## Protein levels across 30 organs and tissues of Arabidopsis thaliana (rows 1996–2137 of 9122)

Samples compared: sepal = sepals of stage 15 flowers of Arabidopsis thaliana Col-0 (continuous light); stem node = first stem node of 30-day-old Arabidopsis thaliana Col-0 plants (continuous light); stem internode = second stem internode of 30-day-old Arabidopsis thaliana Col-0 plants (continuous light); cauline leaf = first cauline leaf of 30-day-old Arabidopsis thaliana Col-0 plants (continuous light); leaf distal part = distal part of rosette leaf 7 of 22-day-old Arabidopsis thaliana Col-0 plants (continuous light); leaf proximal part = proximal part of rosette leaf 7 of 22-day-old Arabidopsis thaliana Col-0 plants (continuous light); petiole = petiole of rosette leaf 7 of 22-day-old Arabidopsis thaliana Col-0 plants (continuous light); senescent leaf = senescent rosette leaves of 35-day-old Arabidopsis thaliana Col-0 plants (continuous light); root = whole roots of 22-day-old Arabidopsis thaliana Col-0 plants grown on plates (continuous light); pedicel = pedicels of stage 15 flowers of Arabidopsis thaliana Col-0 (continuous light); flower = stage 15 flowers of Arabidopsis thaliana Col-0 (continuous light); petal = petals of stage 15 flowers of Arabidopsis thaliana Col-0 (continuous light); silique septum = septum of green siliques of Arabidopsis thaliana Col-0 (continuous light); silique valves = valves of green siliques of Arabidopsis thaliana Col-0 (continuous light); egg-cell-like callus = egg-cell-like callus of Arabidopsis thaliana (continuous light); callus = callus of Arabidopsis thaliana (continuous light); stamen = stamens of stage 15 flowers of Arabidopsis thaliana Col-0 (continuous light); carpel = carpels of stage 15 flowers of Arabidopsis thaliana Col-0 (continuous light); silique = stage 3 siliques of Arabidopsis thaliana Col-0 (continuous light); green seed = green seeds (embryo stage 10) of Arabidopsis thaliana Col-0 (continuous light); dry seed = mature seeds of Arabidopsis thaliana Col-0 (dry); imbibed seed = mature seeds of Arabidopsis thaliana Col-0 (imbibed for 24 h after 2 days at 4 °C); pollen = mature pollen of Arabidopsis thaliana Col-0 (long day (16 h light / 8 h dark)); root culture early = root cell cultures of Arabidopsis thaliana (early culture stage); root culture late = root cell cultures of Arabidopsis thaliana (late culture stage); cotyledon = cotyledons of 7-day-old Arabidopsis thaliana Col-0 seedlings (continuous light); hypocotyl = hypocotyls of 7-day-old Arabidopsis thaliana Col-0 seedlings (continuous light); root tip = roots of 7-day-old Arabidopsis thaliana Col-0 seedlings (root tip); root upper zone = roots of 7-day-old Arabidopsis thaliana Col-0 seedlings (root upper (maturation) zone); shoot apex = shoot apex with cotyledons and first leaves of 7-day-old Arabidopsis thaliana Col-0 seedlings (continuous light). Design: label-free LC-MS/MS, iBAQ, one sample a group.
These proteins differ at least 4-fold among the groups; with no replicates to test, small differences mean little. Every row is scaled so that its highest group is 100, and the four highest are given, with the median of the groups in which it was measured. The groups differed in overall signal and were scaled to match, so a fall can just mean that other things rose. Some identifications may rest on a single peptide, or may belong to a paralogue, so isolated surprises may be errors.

| gene | accession | name | levels |
| --- | --- | --- | --- |
| VSR4 | Q56ZQ3 | Vacuolar-sorting receptor 4 | imbibed seed (100), dry seed (82), green seed (71), senescent leaf (54), median of 30 (31) |
| ycf4 | P56788 | Photosystem I assembly protein Ycf4 | leaf proximal part (100), cotyledon (92), leaf distal part (88), shoot apex (83), median of 26 (8) |
| PER36 | Q9SD46 | Peroxidase 36 | green seed (100), dry seed (82), imbibed seed (52), silique septum (2), median of 22 (<1) |
| LACS1 | O22898 | Long chain acyl-CoA synthetase 1 | pedicel (100), petal (83), stamen (83), silique (62), median of 30 (6) |
| P58IPK | Q9LYW9 | DnaJ protein P58IPK homolog | pollen (100), green seed (22), silique (17), stamen (16), median of 30 (8) |
| At4g30140 | Q9SZW7 | GDSL esterase/lipase At4g30140 | stamen (100), pollen (27), shoot apex (26), root upper zone (24), median of 23 (<1) |
| ENDO3 | Q8LDW6 | Endonuclease 3 | stamen (100), carpel (32), flower (26), green seed (25), median of 28 (1) |
| At4g29670 | Q8LCT3 | Thioredoxin-like 2-2, chloroplastic | cotyledon (100), cauline leaf (58), leaf distal part (50), shoot apex (49), median of 30 (7) |
| LA1 | Q93ZV7 | La protein 1 | root culture early (100), root culture late (50), root tip (39), egg-cell-like callus (39), median of 30 (9) |
| TOC75-3 | Q9STE8 | Protein TOC75-3, chloroplastic | cotyledon (100), shoot apex (87), leaf distal part (82), leaf proximal part (68), median of 30 (39) |
| At1g02335 | Q9FZ27 | Germin-like protein subfamily 2 member 2 | silique septum (100), stem internode (38), root (29), root upper zone (28), median of 28 (7) |
| LACS7 | Q8LKS5 | Long chain acyl-CoA synthetase 7, peroxisomal | pollen (100), silique valves (31), stamen (27), root culture late (23), median of 30 (12) |
| At1g71691 | Q9SF78 | GDSL esterase/lipase At1g71691 | green seed (100), imbibed seed (74), dry seed (51), carpel (6), median of 30 (<1) |
| LCR1 | P82716 | Defensin-like protein 147 | pollen (100), stamen (26), flower (6), petal (4), median of 7 (4) |
| At1g11360 | AT1G11360 | UspA domain-containing protein | imbibed seed (100), dry seed (79), green seed (43), stem internode (39), median of 30 (18) |
| ACP5 | O04652 | Acyl carrier protein 5, chloroplastic | green seed (100), imbibed seed (72), dry seed (63), stamen (<1), median of 12 (<1) |
| AGO4 | Q9ZVD5 | Protein argonaute 4 | green seed (100), imbibed seed (84), dry seed (63), carpel (58), median of 30 (11) |
| LAP2 | Q944P7 | Leucine aminopeptidase 2, chloroplastic | cauline leaf (100), cotyledon (70), leaf proximal part (67), silique valves (65), median of 30 (34) |
| TIF3C1 | O49160 | Eukaryotic translation initiation factor 3 subunit C | pollen (100), root culture early (71), imbibed seed (68), egg-cell-like callus (65), median of 30 (45) |
| At4g38420 | AT4G38420 | AT4G38420 protein | cotyledon (100), hypocotyl (26), silique valves (23), cauline leaf (13), median of 29 (2) |
| At3g11780 | AT3G11780 | MD-2-related lipid recognition domain-containing protein / ML domain-containing protein | green seed (100), stamen (97), root culture late (93), root upper zone (89), median of 30 (65) |
| CID5 | Q9LYE5 | Polyadenylate-binding protein-interacting protein 5 | pollen (100), stamen (8), flower (1), root tip (1), median of 10 (<1) |
| At1g80480 | AT1G80480 | CobW C-terminal domain-containing protein | leaf proximal part (100), leaf distal part (91), cotyledon (90), shoot apex (84), median of 30 (17) |
| At4g24780 | Q9C5M8 | Probable pectate lyase 18 | silique valves (100), cauline leaf (95), pedicel (63), senescent leaf (61), median of 30 (19) |
| UXS4 | Q8S8T4 | UDP-glucuronic acid decarboxylase 4 | pollen (100), stamen (19), root tip (11), carpel (7), median of 30 (3) |
| PAB4 | O22173 | Polyadenylate-binding protein 4 | pollen (100), root culture early (79), cotyledon (68), shoot apex (63), median of 30 (42) |
| TRI | Q9ZW16 | Tropinone reductase homolog At2g29330 | egg-cell-like callus (100), root upper zone (12), petiole (6), cotyledon (6), median of 29 (3) |
| BAM3 | O23553 | Beta-amylase 3, chloroplastic | cauline leaf (100), leaf proximal part (98), cotyledon (89), leaf distal part (85), median of 30 (12) |
| NAP1;2 | Q9ZUP3 | Nucleosome assembly protein 1;2 | egg-cell-like callus (100), stem node (91), stem internode (87), petiole (83), median of 30 (49) |
| At3g03920 | Q8VZT0 | Putative H/ACA ribonucleoprotein complex subunit 1-like protein 1 | root culture early (100), callus (93), root culture late (89), root tip (46), median of 30 (15) |
| SYT1 | Q9SKR2 | Synaptotagmin-1 | silique valves (100), imbibed seed (90), dry seed (83), cauline leaf (81), median of 30 (52) |
| At4g23885 | AT4G23885 | Uncharacterized protein | pollen (100), stamen (27), callus (15), root culture early (13), median of 26 (3) |
| AGD2 | Q84M96 | Probable aldo-keto reductase 2 | imbibed seed (100), dry seed (95), leaf proximal part (18), leaf distal part (16), median of 30 (2) |
| TMM | Q9SSD1 | Protein TOO MANY MOUTHS | dry seed (100), green seed (15), imbibed seed (1), root tip (<1), median of 24 (<1) |
| CLC2 | O04209 | Clathrin light chain 2 | stem internode (100), stem node (85), egg-cell-like callus (72), green seed (69), median of 30 (49) |
| At4g15390 | AT4G15390 | HSR201 like protein | root (100), root upper zone (61), root tip (49), imbibed seed (48), median of 28 (<1) |
| SEC24B | Q9M291 | Protein transport protein SEC24 B | pollen (100), stamen (33), petiole (23), senescent leaf (23), median of 30 (14) |
| At4g29270 | AT4G29270 | Acid phosphatase | root (100), root upper zone (47), callus (33), dry seed (13), median of 30 (<1) |
| At4g05400 | AT4G05400 | At4g05400 | silique valves (100), stem internode (97), green seed (53), cauline leaf (50), median of 30 (13) |
| PEX11E | Q84JW1 | Peroxisomal membrane protein 11E | silique septum (100), leaf proximal part (88), imbibed seed (77), pollen (75), median of 30 (26) |
| At3g59780 | AT3G59780 | Rhodanese/Cell cycle control phosphatase superfamily protein | cauline leaf (100), cotyledon (78), leaf proximal part (53), leaf distal part (53), median of 30 (8) |
| At4g28780 | Q9SVU5 | GDSL esterase/lipase At4g28780 | silique valves (100), silique septum (51), sepal (36), petal (24), median of 28 (4) |
| At1g22430 | Q9SK86 | Alcohol dehydrogenase-like 1 | imbibed seed (100), dry seed (52), cotyledon (33), green seed (31), median of 30 (6) |
| IGMT5 | Q9SRD4 | Indole glucosinolate O-methyltransferase 5 | root upper zone (100), root (93), hypocotyl (90), callus (41), median of 30 (2) |
| At5g66090 | AT5G66090 | Cell wall integrity/stress response component | dry seed (100), imbibed seed (56), senescent leaf (16), leaf distal part (13), median of 30 (5) |
| At5g15320 | AT5G15320 | ATP synthase E chain | root culture early (100), senescent leaf (77), silique septum (69), root culture late (45), median of 30 (22) |
| GRF6 | P48349 | 14-3-3-like protein G-BOX factor 14 lambda | leaf distal part (100), sepal (99), leaf proximal part (94), root culture late (92), median of 30 (50) |
| PLP3 | O23181 | Patatin-like protein 3 | dry seed (100), imbibed seed (98), green seed (56), silique septum (26), median of 24 (<1) |
| At4g17260 | AT4G17260 | L-lactate dehydrogenase | root culture late (100), callus (84), root culture early (68), pollen (45), median of 30 (9) |
| RSZ22 | O81126 | Serine/arginine-rich splicing factor RSZ22 | root culture late (100), egg-cell-like callus (77), callus (65), root culture early (62), median of 30 (32) |
| FKBP17-2 | Q9LDY5 | Peptidyl-prolyl cis-trans isomerase FKBP17-2, chloroplastic | cauline leaf (100), silique valves (78), cotyledon (76), senescent leaf (63), median of 30 (11) |
| TUBA1 | P11139 | Tubulin alpha-1 chain | pollen (100), green seed (35), stamen (32), egg-cell-like callus (30), median of 30 (16) |
| HEN2 | Q9ZVW2 | DExH-box ATP-dependent RNA helicase DExH10 | root culture early (100), root culture late (72), callus (14), egg-cell-like callus (12), median of 30 (5) |
| At5g56260 | Q9FH13 | Putative 4-hydroxy-4-methyl-2-oxoglutarate aldolase 3 | leaf proximal part (100), senescent leaf (84), cauline leaf (68), cotyledon (49), median of 30 (15) |
| SBT1.3 | Q9FLI4 | Subtilisin-like protease SBT1.3 | carpel (100), petal (95), silique (87), flower (74), median of 30 (7) |
| At2g19320 | AT2G19320 | At2g19320 | dry seed (100), imbibed seed (46), green seed (3), root (<1), median of 7 (<1) |
| At5g60460 | AT5G60460 | Protein transport protein Sec61 subunit beta | dry seed (100), green seed (91), imbibed seed (83), pollen (40), median of 30 (9) |
| RBG4 | Q9LIS2 | Glycine-rich RNA-binding protein 4, mitochondrial | root culture early (100), root tip (53), root upper zone (46), callus (41), median of 30 (3) |
| At1g23670 | AT1G23670 | OBP32pep protein, putative (DUF220) | pollen (100), stamen (17), petal (3), flower (2), median of 22 (<1) |
| PATL4 | Q94C59 | Patellin-4 | silique valves (100), stem internode (70), root (68), stem node (61), median of 30 (38) |
| SOX | Q9S850 | Sulfite oxidase | green seed (100), imbibed seed (84), dry seed (76), leaf proximal part (63), median of 30 (35) |
| CARA | Q9LVW7 | Carbamoyl phosphate synthase small chain, chloroplastic | cotyledon (100), shoot apex (80), leaf proximal part (79), petiole (74), median of 30 (46) |
| AGT3 | Q94AL9 | Alanine--glyoxylate aminotransferase 2 homolog 2, mitochondrial | green seed (100), stamen (53), imbibed seed (39), dry seed (28), median of 30 (4) |
| SHM3 | Q94JQ3 | Serine hydroxymethyltransferase 3, chloroplastic | root culture early (100), root culture late (98), cotyledon (80), egg-cell-like callus (76), median of 30 (32) |
| SS1 | Q9FNF2 | Starch synthase 1, chloroplastic/amyloplastic | cotyledon (100), leaf distal part (60), leaf proximal part (53), shoot apex (52), median of 30 (21) |
| At5g55450 | AT5G55450 | (thale cress) hypothetical protein | leaf proximal part (100), cauline leaf (48), senescent leaf (31), leaf distal part (20), median of 17 (1) |
| PV42A | Q9XI37 | SNF1-related protein kinase regulatory subunit gamma-like PV42a | imbibed seed (100), dry seed (65), callus (<1), green seed (<1), median of 22 (<1) |
| UP3 | Q9SIP1 | Stress-response A/B barrel domain-containing protein UP3 | dry seed (100), pollen (92), imbibed seed (66), cotyledon (63), median of 30 (42) |
| DGAT3 | Q9C5W0 | Diacylglycerol O-acyltransferase 3 | cotyledon (100), shoot apex (58), leaf proximal part (48), stem internode (37), median of 29 (<1) |
| NUDT16 | Q9LHK1 | Nudix hydrolase 16, mitochondrial | pollen (100), stamen (15), egg-cell-like callus (9), root tip (7), median of 30 (3) |
| FT | Q9SXZ2 | Protein FLOWERING LOCUS T | green seed (100), silique septum (77), silique (45), silique valves (33), median of 26 (3) |
| At3g55140 | AT3G55140 | Pectate lyase | pollen (100), stem internode (24), stamen (24), petiole (21), median of 30 (11) |
| At5g12120 | AT5G12120 | (thale cress) hypothetical protein | leaf distal part (100), leaf proximal part (97), petiole (53), stem internode (43), median of 30 (2) |
| GWD1 | Q9SAC6 | Alpha-glucan water dikinase 1, chloroplastic | cotyledon (100), senescent leaf (72), silique valves (55), leaf proximal part (55), median of 30 (14) |
| KIN2 | P31169 | Stress-induced protein KIN2 | pedicel (100), stamen (54), sepal (39), root (23), median of 30 (4) |
| LPA3 | Q8H0W0 | Protein LPA3 | cotyledon (100), leaf proximal part (73), cauline leaf (65), leaf distal part (56), median of 30 (14) |
| CATHB2 | Q93VC9 | Cathepsin B-like protease 2 | silique valves (100), sepal (74), petal (72), silique septum (71), median of 30 (28) |
| At1g03120 | Q9SA57 | Late embryogenesis abundant protein 3 | dry seed (100), pollen (48), imbibed seed (45), green seed (18), median of 22 (<1) |
| UGT78D1 | Q9S9P6 | Flavonol-3-O-rhamnosyltransferase | green seed (100), silique (66), carpel (61), cotyledon (56), median of 30 (21) |
| PPD6 | Q9LXX5 | PsbP domain-containing protein 6, chloroplastic | cauline leaf (100), senescent leaf (69), silique valves (62), sepal (54), median of 30 (13) |
| DIT2-1 | Q9FMF7 | Dicarboxylate transporter 2.1, chloroplastic | leaf proximal part (100), cotyledon (69), cauline leaf (58), silique septum (57), median of 30 (22) |
| UBC2 | P42745 | Ubiquitin-conjugating enzyme E2 2 | imbibed seed (100), dry seed (69), stem internode (64), stamen (61), median of 30 (46) |
| CHL | Q9STS7 | Chloroplastic lipocalin | silique valves (100), cauline leaf (95), senescent leaf (89), leaf proximal part (56), median of 30 (15) |
| SFR2 | Q93Y07 | Galactolipid galactosyltransferase SFR2, chloroplastic | silique valves (100), cauline leaf (70), sepal (63), senescent leaf (42), median of 30 (16) |
| MT-CYB | P42792 | Cytochrome b | pollen (100), root upper zone (64), root (63), callus (55), median of 30 (29) |
| At3g12260 | Q9LHI0 | NADH dehydrogenase [ubiquinone] 1 alpha subcomplex subunit 6 | pollen (100), silique septum (78), stamen (68), imbibed seed (58), median of 30 (33) |
| At4g18810 | AT4G18810 | NAD(P)-binding Rossmann-fold superfamily protein | leaf proximal part (100), cotyledon (77), cauline leaf (72), leaf distal part (57), median of 30 (22) |
| rps18 | P56807 | Small ribosomal subunit protein bS18c | pedicel (100), leaf proximal part (85), leaf distal part (67), shoot apex (59), median of 30 (11) |
| APF2 | Q9LNJ3 | Aspartyl protease family protein 2 | pedicel (100), callus (94), petal (92), dry seed (84), median of 30 (43) |
| PER9 | Q96512 | Peroxidase 9 | stamen (100), carpel (33), flower (30), root (7), median of 20 (1) |
| TUBB1 | P12411 | Tubulin beta-1 chain | stem internode (100), pollen (89), stem node (67), root tip (39), median of 30 (18) |
| At4g38220 | AT4G38220 | N-acyl-aliphatic-L-amino acid amidohydrolase | silique valves (100), sepal (98), cauline leaf (91), senescent leaf (81), median of 30 (58) |
| At5g07490 | AT5G07490 | Transmembrane protein | pollen (100), stamen (10), flower (3), petal (2), median of 8 (1) |
| LYM1 | Q93ZH0 | LysM domain-containing GPI-anchored protein 1 | silique septum (100), stem node (84), stem internode (77), pedicel (72), median of 29 (45) |
| At3g15290 | AT3G15290 | (thale cress) hypothetical protein | pollen (100), dry seed (60), root upper zone (16), imbibed seed (16), median of 30 (7) |
| UGT75D1 | O23406 | UDP-glycosyltransferase 75D1 | silique valves (100), sepal (63), silique septum (57), cauline leaf (29), median of 30 (10) |
| At1g56580 | AT1G56580 | (thale cress) hypothetical protein | silique (100), root culture early (99), carpel (70), green seed (66), median of 30 (26) |
| PAP10 | Q9SIV9 | Purple acid phosphatase 10 | silique septum (100), pollen (59), hypocotyl (53), senescent leaf (52), median of 30 (17) |
| VDAC4 | Q9FKM2 | Mitochondrial outer membrane protein porin 4 | senescent leaf (100), silique septum (89), cauline leaf (74), egg-cell-like callus (72), median of 30 (49) |
| At4g31530 | AT4G31530 | NAD(P)-binding domain-containing protein | leaf proximal part (100), cauline leaf (75), cotyledon (73), leaf distal part (59), median of 30 (7) |
| S-ACP-DES1 | Q9LF04 | Stearoyl-[acyl-carrier-protein] 9-desaturase 1, chloroplastic | green seed (100), pollen (55), dry seed (39), imbibed seed (24), median of 30 (10) |
| At3g12345 | AT3G12345 | (thale cress) hypothetical protein | cotyledon (100), cauline leaf (50), leaf proximal part (39), shoot apex (35), median of 27 (8) |
| PNSL1 | O80634 | Photosynthetic NDH subunit of lumenal location 1, chloroplastic | cotyledon (100), cauline leaf (78), leaf proximal part (73), leaf distal part (56), median of 29 (5) |
| ISPH | Q94B35 | 4-hydroxy-3-methylbut-2-enyl diphosphate reductase, chloroplastic | cotyledon (100), shoot apex (74), leaf distal part (64), egg-cell-like callus (60), median of 30 (17) |
| At4g28000 | AT4G28000 | P-loop containing nucleoside triphosphate hydrolases superfamily protein | pollen (100), stamen (15), petal (5), dry seed (4), median of 30 (<1) |
| ZEP | Q9FGC7 | Zeaxanthin epoxidase, chloroplastic | cotyledon (100), leaf distal part (81), leaf proximal part (77), cauline leaf (54), median of 30 (11) |
| At5g49950 | AT5G49950 | Alpha/beta-Hydrolases superfamily protein | pollen (100), stamen (54), flower (13), petal (13), median of 30 (1) |
| PBD1 | O23714 | Proteasome subunit beta type-2-A | imbibed seed (100), leaf proximal part (60), egg-cell-like callus (56), root culture early (53), median of 30 (23) |
| NIA2 | P11035 | Nitrate reductase [NADH] 2 | cotyledon (100), leaf distal part (85), leaf proximal part (68), petiole (67), median of 30 (11) |
| LTPG22 | Q9M2G1 | Non-specific lipid transfer protein GPI-anchored 22 | green seed (100), dry seed (44), root (36), root upper zone (34), median of 20 (<1) |
| At3g19310 | AT3G19310 | MAP3K protein kinase-like protein | pollen (100), stamen (22), silique valves (7), silique septum (5), median of 30 (<1) |
| SCRL19 | P82638 | Defensin-like protein 241 | pollen (100), stamen (11), flower (2), petal (<1), median of 6 (<1) |
| EXPA5 | Q38864 | Expansin-A5 | pedicel (100), silique valves (68), petiole (55), leaf distal part (49), median of 25 (19) |
| At1g17620 | AT1G17620 | (thale cress) hypothetical protein | stem internode (100), stem node (99), silique valves (29), imbibed seed (27), median of 30 (7) |
| GWD3 | Q6ZY51 | Phosphoglucan, water dikinase, chloroplastic | silique valves (100), cotyledon (73), senescent leaf (64), sepal (60), median of 30 (14) |
| At1g62640 | P49243 | Beta-ketoacyl-[acyl-carrier-protein] synthase III, chloroplastic | green seed (100), imbibed seed (73), petal (49), dry seed (48), median of 30 (23) |
| AKR4C8 | O80944 | Aldo-keto reductase family 4 member C8 | sepal (100), silique valves (76), pollen (70), dry seed (57), median of 30 (17) |
| TOM20-2 | P82873 | Mitochondrial import receptor subunit TOM20-2 | pollen (100), dry seed (45), callus (41), root culture early (38), median of 30 (17) |
| SMD1A | Q9SSF1 | Small nuclear ribonucleoprotein SmD1a | egg-cell-like callus (100), callus (56), carpel (35), silique (25), median of 30 (9) |
| At5g61510 | AT5G61510 | Probable quinone oxidoreductase | imbibed seed (100), dry seed (85), senescent leaf (46), egg-cell-like callus (39), median of 30 (22) |
| FOLB3 | Q6GKX5 | Probable dihydroneopterin aldolase 3 | imbibed seed (100), green seed (58), dry seed (34), silique septum (3), median of 23 (<1) |
| DSK2B | Q9SII8 | Ubiquitin domain-containing protein DSK2b | imbibed seed (100), pollen (99), dry seed (94), green seed (74), median of 30 (36) |
| AT4G14060 | AT4G14060 |  | root (100), root upper zone (17), hypocotyl (3), dry seed (1), median of 25 (<1) |
| RPS19C | Q9FNP8 | Small ribosomal subunit protein eS19x | pollen (100), root tip (66), green seed (63), silique (56), median of 30 (29) |
| APP1 | F4JQH3 | Aminopeptidase P1 | silique valves (100), senescent leaf (90), pollen (87), silique septum (63), median of 30 (33) |
| FAB2 | O22832 | Stearoyl-[acyl-carrier-protein] 9-desaturase 7, chloroplastic | green seed (100), cotyledon (57), leaf distal part (48), shoot apex (41), median of 30 (18) |
| CPK11 | Q39016 | Calcium-dependent protein kinase 11 | pollen (100), root culture early (27), stamen (26), egg-cell-like callus (20), median of 30 (11) |
| AATP1 | Q39002 | ADP,ATP carrier protein 1, chloroplastic | silique septum (100), silique valves (79), green seed (67), senescent leaf (53), median of 30 (23) |
| ALS | P17597 | Acetolactate synthase, chloroplastic | cotyledon (100), shoot apex (97), root culture early (72), root culture late (70), median of 30 (30) |
| NMT1 | Q9FR44 | Phosphoethanolamine N-methyltransferase 1 | root culture early (100), pollen (90), cotyledon (85), root upper zone (76), median of 30 (19) |
| AAO1 | Q7G193 | Indole-3-acetaldehyde oxidase | imbibed seed (100), dry seed (73), callus (37), egg-cell-like callus (30), median of 30 (2) |
| UGT88A1 | Q9LK73 | UDP-glycosyltransferase 88A1 | cauline leaf (100), leaf proximal part (76), cotyledon (73), leaf distal part (57), median of 30 (16) |
| RF4 | Q9ZVT8 | Putative E3 ubiquitin-protein ligase RF4 | imbibed seed (100), dry seed (92), green seed (6), stem node (1), median of 30 (<1) |
| At5g11680 | AT5G11680 | Classical AGP protein | dry seed (100), imbibed seed (97), pollen (37), silique valves (26), median of 30 (15) |
| At4g09670 | Q9SZ83 | Uncharacterized oxidoreductase At4g09670 | cotyledon (100), dry seed (96), cauline leaf (81), sepal (78), median of 30 (41) |
| FTRA2 | Q8LBP6 | Ferredoxin-thioredoxin reductase subunit A2, chloroplastic | leaf proximal part (100), cauline leaf (69), cotyledon (60), leaf distal part (44), median of 30 (5) |
| At4g31440 | AT4G31440 | Transcriptional regulator of RNA polII, SAGA, subunit | pollen (100), leaf distal part (17), root (15), cotyledon (13), median of 28 (<1) |
| At3g01520 | Q8LGG8 | Universal stress protein A-like protein | leaf proximal part (100), senescent leaf (99), stem internode (71), silique septum (51), median of 30 (20) |
| CARB | Q42601 | Carbamoyl phosphate synthase arginine-specific large chain, chloroplastic | cotyledon (100), leaf distal part (81), shoot apex (80), leaf proximal part (74), median of 30 (42) |
| PIP1-1 | P61837 | Aquaporin PIP1-1 | petal (100), silique valves (89), silique septum (89), cauline leaf (71), median of 30 (26) |
| RPL35 | Q8VZ55 | Large ribosomal subunit protein bL35c | cotyledon (100), shoot apex (85), pedicel (52), stem internode (32), median of 30 (10) |
| CCaP1 | Q9SXE9 | Cytosolic calcium-binding protein 1 | root tip (100), root (100), stem internode (98), stem node (92), median of 30 (23) |